Title: PE 33:1

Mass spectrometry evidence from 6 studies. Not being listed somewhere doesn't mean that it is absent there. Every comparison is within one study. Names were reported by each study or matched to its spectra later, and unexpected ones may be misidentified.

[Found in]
  cultured cells (Bacteroides fragilis) [1 study]
  cultured cells (Emiliania huxleyi) [1 study]
  breast milk (Homo sapiens) [1 study]
  liver (Mus musculus) [1 study]
  alveolar macrophages (Mus musculus) [1 study]
  cultured cells (Proteus mirabilis) [1 study]